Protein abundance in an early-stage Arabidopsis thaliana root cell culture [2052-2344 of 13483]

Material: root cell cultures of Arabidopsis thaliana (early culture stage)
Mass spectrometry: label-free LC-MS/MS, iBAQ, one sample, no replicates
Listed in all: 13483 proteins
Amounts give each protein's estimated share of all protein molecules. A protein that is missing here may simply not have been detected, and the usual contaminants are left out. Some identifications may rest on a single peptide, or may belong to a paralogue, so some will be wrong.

Rank,Gene name,Protein,Share (ppm)
2052,ISS1,Aromatic aminotransferase ISS1,85
2053,ELF9,,85
2054,STR16,"Thiosulfate sulfurtransferase 16, chloroplastic",85
2055,RH30,DEAD-box ATP-dependent RNA helicase 30,85
2056,ENODL13,Early nodulin-like protein 13,85
2057,MIC10,MICOS complex subunit MIC10,85
2058,AT5G42000,,85
2059,CATHB3,Cathepsin B-like protease 3,85
2060,At1g80930,At1g80930/F23A5_23,85
2061,SPR1,Protein SPIRAL1,85
2062,At1g29470,Probable methyltransferase PMT24,85
2063,ECT3,YTH domain-containing protein ECT3,85
2064,At2g39080,Uncharacterized protein At2g39080,85
2065,TOM7-1,Mitochondrial import receptor subunit TOM7-1,85
2066,MOCS3,Adenylyltransferase and sulfurtransferase MOCS3,85
2067,PP2AA2,Serine/threonine-protein phosphatase 2A 65 kDa regulatory subunit A beta isoform,84
2068,At4g23885,Uncharacterized protein,84
2069,AT5G09840,,84
2070,At2g20330,At2g20330/F11A3.12,84
2071,SR45,Serine/arginine-rich splicing factor SR45,84
2072,JMJ30,Lysine-specific demethylase JMJ30,84
2073,At5g64270,Nuclear protein-like,84
2074,TOM40-2,Probable mitochondrial import receptor subunit TOM40-2,84
2075,At4g24330,At4g24330,84
2076,TUBG1,Tubulin gamma-1 chain,84
2077,RPS16B,Small ribosomal subunit protein uS9y,84
2078,TFIIS,Transcription elongation factor TFIIS,84
2079,VAMP711,Vesicle-associated membrane protein 711,84
2080,NCBP,Eukaryotic translation initiation factor NCBP,84
2081,RPS16C,Small ribosomal subunit protein uS9x,84
2082,OTU5,OVARIAN TUMOR DOMAIN-containing deubiquitinating enzyme 5,84
2083,AT5G08580,,84
2084,At1g36730,Probable eukaryotic translation initiation factor 5-1,84
2085,ERDJ2A,DnaJ protein ERDJ2A,84
2086,PEX14,Peroxisomal membrane protein PEX14,84
2087,At5g27450,Mevalonate kinase,84
2088,AT1G48860,,84
2089,CuAOzeta,"Amine oxidase [copper-containing] zeta, peroxisomal",84
2090,At2g19680,Copia-like retroelement pol polyprotein,84
2091,ABA2,Xanthoxin dehydrogenase,84
2092,UGLYAH,(S)-ureidoglycine aminohydrolase,84
2093,STT3B,Dolichyl-diphosphooligosaccharide--protein glycosyltransferase subunit STT3B,83
2094,ADT2,"Arogenate dehydratase/prephenate dehydratase 2, chloroplastic",83
2095,RABA4A,Ras-related protein RABA4a,83
2096,At5g55270,KIB1-4 beta-propeller domain-containing protein,83
2097,PDS5C,Sister chromatid cohesion protein PDS5 homolog C,83
2098,GAD2,Glutamate decarboxylase 2,83
2099,SMD1A,Small nuclear ribonucleoprotein SmD1a,83
2100,RH14,DEAD-box ATP-dependent RNA helicase 14,83
2101,At4g18905,Transducin/WD40 repeat-like superfamily protein,83
2102,GLO5,Glycolate oxidase 3,83
2103,DPE2,4-alpha-glucanotransferase DPE2,83
2104,GH3.6,Indole-3-acetic acid-amido synthetase GH3.6,83
2105,At5g42770,(thale cress) hypothetical protein,83
2106,ILA,Protein ILITYHIA,83
2107,At3g03060,AAA+ ATPase domain-containing protein,83
2108,TOPP2,Serine/threonine-protein phosphatase PP1 isozyme 2,83
2109,At5g38840,FHA domain-containing protein,83
2110,At3g02220,Small acidic-like protein,83
2111,FAD2,Delta(12)-fatty-acid desaturase,83
2112,UCRQ-2,"Cytochrome b-c1 complex subunit 8-2, mitochondrial",83
2113,UPL2,E3 ubiquitin-protein ligase UPL2,83
2114,At3g59980,(thale cress) hypothetical protein,82
2115,HAL3A,Phosphopantothenoylcysteine decarboxylase,82
2116,NRPB1,DNA-directed RNA polymerase II subunit RPB1,82
2117,NQR,NADPH:quinone oxidoreductase,82
2118,At5g46070,Uncharacterized protein At5g46070,82
2119,At4g22285,Ubiquitin C-terminal hydrolases superfamily protein,82
2120,FIP1,GEM-like protein 1,82
2121,FKBP42,Peptidyl-prolyl cis-trans isomerase FKBP42,82
2122,At1g10510,Emb2004,82
2123,At1g68650,GDT1-like protein 5,82
2124,At3g62810,(thale cress) hypothetical protein,82
2125,At5g09390,OCRE domain-containing protein,82
2126,At5g03345,Membrane magnesium transporter,82
2127,NOC3,Nucleolar complex-associated protein 3,82
2128,At2g37500,"Arginine biosynthesis bifunctional protein ArgJ, chloroplastic",82
2129,ACA11,"Putative calcium-transporting ATPase 11, plasma membrane-type",82
2130,TIC32,"Short-chain dehydrogenase TIC 32, chloroplastic",82
2131,AT1G25211,,82
2132,ATP4,ATP synthase protein MI25,81
2133,APXS,"L-ascorbate peroxidase S, chloroplastic/mitochondrial",81
2134,NOF1,Protein NUCLEOLAR FACTOR 1,81
2135,HISN5A,"Imidazoleglycerol-phosphate dehydratase 1, chloroplastic",81
2136,PNM1,Small ribosomal subunit protein mL104 (rPPR9),81
2137,At1g77670,At1g77670,81
2138,UBP24,Ubiquitin carboxyl-terminal hydrolase 24,81
2139,AT5G42150,,81
2140,AT5G17440,,81
2141,DHDPS1,"4-hydroxy-tetrahydrodipicolinate synthase 1, chloroplastic",81
2142,UPF1,Regulator of nonsense transcripts 1 homolog,81
2143,PXM16,"Insulin-degrading enzyme-like 1, peroxisomal",81
2144,CAR7,Protein C2-DOMAIN ABA-RELATED 7,81
2145,EPSIN1,Clathrin interactor EPSIN 1,81
2146,ATG3,Autophagy-related protein 3,81
2147,UBP12,Ubiquitin C-terminal hydrolase 12,81
2148,TIC22,"Protein TIC 22, chloroplastic",81
2149,ORP3B,Oxysterol-binding protein-related protein 3B,81
2150,ALDH12A1,"Delta-1-pyrroline-5-carboxylate dehydrogenase 12A1, mitochondrial",81
2151,PAHX,Phytanoyl-CoA dioxygenase,81
2152,CYP71B6,Cytochrome P450 71B6,81
2153,RABF2B,Ras-related protein RABF2b,80
2154,CLPR4,"ATP-dependent Clp protease proteolytic subunit-related protein 4, chloroplastic",80
2155,AT4G02800,,80
2156,EIF4B1,Eukaryotic translation initiation factor 4B1,80
2157,NDPK2,"Nucleoside diphosphate kinase II, chloroplastic",80
2158,ALF4,Aberrant root formation protein 4,80
2159,RABE1A,Ras-related protein RABE1a,80
2160,NUP98A,Nuclear pore complex protein NUP98A,80
2161,RPA3B,Replication protein A 14 kDa subunit B,80
2162,At1g51650,"ATP synthase subunit epsilon, mitochondrial",80
2163,RH37,DEAD-box ATP-dependent RNA helicase 37,80
2164,QS,"Quinolinate synthase, chloroplastic",80
2165,At1g43860,At1g43860,80
2166,At4g12790,GPN-loop GTPase 3,80
2167,QQT2,GPN-loop GTPase QQT2,80
2168,AE7,Protein AE7,80
2169,NHL3,NDR1/HIN1-like protein 3,80
2170,At1g22200,Endoplasmic reticulum vesicle transporter protein,80
2171,DGK5,Diacylglycerol kinase 5,80
2172,At5g18200,ADP-glucose phosphorylase,80
2173,TIM10,Mitochondrial import inner membrane translocase subunit TIM10,80
2174,ISPF,"2-C-methyl-D-erythritol 2,4-cyclodiphosphate synthase, chloroplastic",80
2175,RPS2D,Small ribosomal subunit protein uS5w,80
2176,MPK6,Mitogen-activated protein kinase 6,80
2177,CPN10-2,"10 kDa chaperonin 2, chloroplastic",80
2178,MAP65-1,65-kDa microtubule-associated protein 1,79
2179,At5g43830,DUF3700 domain-containing protein,79
2180,At3g13230,At3g13230,79
2181,At5g10060,Uncharacterized protein At5g10060,79
2182,At5g67490,"Succinate dehydrogenase assembly factor 4, mitochondrial",79
2183,PBE2,Proteasome subunit beta type-5-B,79
2184,At1g26740,Large ribosomal subunit protein bL32m,79
2185,MPK4,Mitogen-activated protein kinase 4,79
2186,RH13,DEAD-box ATP-dependent RNA helicase 13,79
2187,AHL10,AT-hook motif nuclear-localized protein 10,79
2188,At1g14620,Large ribosomal subunit protein mL46,79
2189,PMK,"Phosphomevalonate kinase, peroxisomal",79
2190,rpl2-A,Large ribosomal subunit protein uL2cz/uL2cy,79
2191,AOC3,"Allene oxide cyclase 3, chloroplastic",79
2192,BCCP1,"Biotin carboxyl carrier protein of acetyl-CoA carboxylase 1, chloroplastic",79
2193,STR2,Thiosulfate/3-mercaptopyruvate sulfurtransferase 2,79
2194,AT4G16550,,79
2195,FY,Flowering time control protein FY,79
2196,LESV,"Protein LIKE EARLY STARVATION, chloroplastic",79
2197,At5g64130,(thale cress) hypothetical protein,78
2198,At2g34570,Uncharacterized protein At2g34570,78
2199,CDI,Protein CDI,78
2200,RZ1C,Glycine-rich RNA-binding protein RZ1C,78
2201,At1g30630,Coatomer subunit epsilon-1,78
2202,At3g03980,"NADPH-dependent aldehyde reductase-like protein, chloroplastic",78
2203,At3g55605,At3g55605,78
2204,MPPalpha2,"Probable mitochondrial-processing peptidase subunit alpha-2, chloroplastic/mitochondrial",78
2205,At3g18760,Translation elongation factor EF1B/ribosomal protein S6 family protein,78
2206,TRM112B,Multifunctional methyltransferase subunit TRM112 homolog B,78
2207,rps3,Small ribosomal subunit protein uS3c,78
2208,At4g12340,AT4g12340/T4C9_180,78
2209,At1g26460,"Pentatricopeptide repeat-containing protein At1g26460, mitochondrial",78
2210,At2g47680,DExH-box ATP-dependent RNA helicase DExH8,78
2211,ATR2,NADPH--cytochrome P450 reductase 2,78
2212,ASA1,"Anthranilate synthase alpha subunit 1, chloroplastic",78
2213,LIP5,Protein HOMOLOG OF MAMMALIAN LYST-INTERACTING PROTEIN 5,78
2214,UVR8,Ultraviolet-B receptor UVR8,78
2215,RPL18AC,Large ribosomal subunit protein eL20x,78
2216,RFC4,Replication factor C subunit 4,77
2217,RPL2-C,"Large ribosomal subunit protein uL2my, C-terminal part",77
2218,RPL3A,Large ribosomal subunit protein uL3c,77
2219,RPS16-2,Small ribosomal subunit protein bS16m/bS16c,77
2220,SVR3,"Putative elongation factor TypA-like SVR3, chloroplastic",77
2221,RPA3A,Replication protein A 14 kDa subunit A,77
2222,SEC23B,Protein transport protein SEC23 B,77
2223,TOL5,TOM1-like protein 5,77
2224,AT2G47960,,77
2225,At1g60420,Probable nucleoredoxin 1,77
2226,IMP1B,Mitochondrial ATP-independent inner membrane protease subunit 2,77
2227,At5g12110,Elongation factor 1-beta 1,77
2228,WDL5,Protein WVD2-like 5,77
2229,KAT1,"3-ketoacyl-CoA thiolase 1, peroxisomal",77
2230,RPL11,Large ribosomal subunit protein uL11c,77
2231,BOLA1,"Protein BOLA1, chloroplastic",77
2232,CDKB1-1,Cyclin-dependent kinase B1-1,77
2233,VTC4,Inositol-phosphate phosphatase,77
2234,ISCA,"Iron-sulfur assembly protein IscA, chloroplastic",76
2235,At5g20600,AT5g20600/F7C8_190,76
2236,GAPCP2,"Glyceraldehyde-3-phosphate dehydrogenase GAPCP2, chloroplastic",76
2237,UGT76C2,UDP-glycosyltransferase 76C2,76
2238,SURF1,Surfeit locus protein 1,76
2239,GRF9,14-3-3-like protein GF14 mu,76
2240,HISN2,"Histidine biosynthesis bifunctional protein hisIE, chloroplastic",76
2241,At4g05400,At4g05400,76
2242,At2g18360,Alpha/beta-Hydrolases superfamily protein,76
2243,RE,"Protein RETICULATA, chloroplastic",76
2244,HIR1,Hypersensitive-induced response protein 1,76
2245,ALDH5F1,"Succinate-semialdehyde dehydrogenase, mitochondrial",76
2246,LFR,Armadillo repeat-containing protein LFR,76
2247,TOM20-4,Mitochondrial import receptor subunit TOM20-4,76
2248,At3g02900,Low-density receptor-like protein,76
2249,SAE1B-2,,76
2250,RER3,"Protein RETICULATA-RELATED 3, chloroplastic",76
2251,SMU1,Suppressor of mec-8 and unc-52 protein homolog 1,76
2252,DDB1B,DNA damage-binding protein 1b,76
2253,At3g52920,Uncharacterized protein At3g52920,76
2254,At5g14430,Probable methyltransferase PMT9,76
2255,NFD5,Small ribosomal subunit protein mS77 (rPPR2),76
2256,RPL12C,Large ribosomal subunit protein bL12cx,76
2257,ATG8A,Autophagy-related protein 8a,76
2258,At2g34357,ARM repeat superfamily protein,76
2259,PVA13,Vesicle-associated protein 1-3,76
2260,CYP21-1,Peptidyl-prolyl cis-trans isomerase CYP21-1,75
2261,At3g13160,Small ribosomal subunit protein mS79 (rPPR3b),75
2262,LIG1,DNA ligase 1,75
2263,At3g02770,Putative 4-hydroxy-4-methyl-2-oxoglutarate aldolase 1,75
2264,MKK2,Mitogen-activated protein kinase kinase 2,75
2265,PA200,Proteasome activator subunit 4,75
2266,At2g20930,AT2G20930 protein,75
2267,KAS2,"3-oxoacyl-[acyl-carrier-protein] synthase II, chloroplastic",75
2268,RPN8B,26S proteasome non-ATPase regulatory subunit 7 homolog B,75
2269,EXL4,Protein EXORDIUM-like 4,75
2270,AKR2A,Ankyrin repeat domain-containing protein 2A,75
2271,AT1G29820,,75
2272,At5g14680,Adenine nucleotide alpha hydrolases-like superfamily protein,74
2273,At5g09880,Splicing factor-like protein,74
2274,At4g32130,ER membrane protein complex subunit 7 homolog,74
2275,PAS1,Peptidyl-prolyl cis-trans isomerase PASTICCINO1,74
2276,PPA4,Soluble inorganic pyrophosphatase 4,74
2277,PPA3,Soluble inorganic pyrophosphatase 3,74
2278,DRP3B,Dynamin-related protein 3B,74
2279,AP3BA,AP3-complex subunit beta-A,74
2280,RBP47C',Polyadenylate-binding protein RBP47C',74
2281,PRF5,Profilin-5,74
2282,At5g59460,Scarecrow-like transcription factor 11 (SCL11),74
2283,At1g27350,At1g27330,74
2284,ARA1,L-arabinokinase,74
2285,At2g38180,GDSL esterase/lipase At2g38180,74
2286,HIPP26,Heavy metal-associated isoprenylated plant protein 26,74
2287,At3g52990,Pyruvate kinase,73
2288,PDCB4,PLASMODESMATA CALLOSE-BINDING PROTEIN 4,73
2289,At4g39880,Large ribosomal subunit protein uL23m,73
2290,PEP,RNA-binding KH domain-containing protein PEPPER,73
2291,CYP81D8,,73
2292,At2g40430,Ribosome biogenesis protein NOP53,73
2293,At3g25290,Cytochrome b561 and DOMON domain-containing protein At3g25290,73
2294,At1g75670,DNA-directed RNA polymerase subunit,73
2295,At5g16930,AAA+ ATPase domain-containing protein,73
2296,ALKBH10B,RNA demethylase ALKBH10B,73
2297,PBC2,Proteasome subunit beta type-3-B,73
2298,CPSF100,Cleavage and polyadenylation specificity factor subunit 2,72
2299,At3g01800,"Ribosome-recycling factor, chloroplastic",72
2300,ABCG12,ABC transporter G family member 12,72
2301,PYL2,Abscisic acid receptor PYL2,72
2302,At5g42570,Endoplasmic reticulum transmembrane protein,72
2303,CLPP4,"ATP-dependent Clp protease proteolytic subunit 4, chloroplastic",72
2304,KIN13B,Kinesin-like protein KIN-13B,72
2305,At3g22980,Elongation factor-like 1,72
2306,RSZ22A,Serine/arginine-rich splicing factor RSZ22A,72
2307,CHI-B,Basic endochitinase B,72
2308,At4g23860,PHD finger protein-like protein,72
2309,At4g35905,"Protein preY, mitochondrial",72
2310,SCL30,Serine/arginine-rich SC35-like splicing factor SCL30,72
2311,TET8,Tetraspanin-8,72
2312,At5g14170,SWI/SNF complex component SNF12 homolog,72
2313,At5g57330,glucose-6-phosphate 1-epimerase,72
2314,At4g30600,AT4g30600/F17I23_60,72
2315,AT5G36210,,72
2316,At3g04480,Diphthine--ammonia ligase,72
2317,NIA2,Nitrate reductase [NADH] 2,72
2318,STL2P,SEC12-like protein 2,72
2319,ADK,"Adenylate kinase 1, chloroplastic",72
2320,RBR1,Retinoblastoma-related protein 1,71
2321,ECA2,"Calcium-transporting ATPase 2, endoplasmic reticulum-type",71
2322,GLCNAC1PUT1,UDP-N-acetylglucosamine diphosphorylase 1,71
2323,At1g07210,Small ribosomal subunit protein bS18c,71
2324,At2g21390,Coatomer subunit alpha-2,71
2325,CLSC5,Probable methyltransferase At1g29790,71
2326,FC1,"Ferrochelatase-1, chloroplastic/mitochondrial",71
2327,At2g18193,AAA-ATPase At2g18193,71
2328,At5g64680,Mediator-associated protein 2,71
2329,EXA1,Protein ESSENTIAL FOR POTEXVIRUS ACCUMULATION 1,71
2330,At3g13560,"Glucan endo-1,3-beta-glucosidase 4",71
2331,FEN1,Flap endonuclease 1,71
2332,emb1303,,71
2333,RH6,DEAD-box ATP-dependent RNA helicase 6,71
2334,TCP8,Transcription factor TCP8,71
2335,CDC48D,Cell division control protein 48 homolog D,71
2336,GLTP1,Glycolipid transfer protein 1,71
2337,At4g12590,ER membrane protein complex subunit 3,71
2338,At5g04830,(thale cress) hypothetical protein,71
2339,PDIL5-4,Protein disulfide-isomerase 5-4,71
2340,At4g31360,Uncharacterized protein AT4g31360,71
2341,DTX40,Protein DETOXIFICATION 40,71
2342,XTH19,Xyloglucan endotransglucosylase/hydrolase protein 19,71
2343,AGAL3,Alpha-galactosidase 3,71
2344,OEP37,"Outer envelope pore protein 37, chloroplastic",71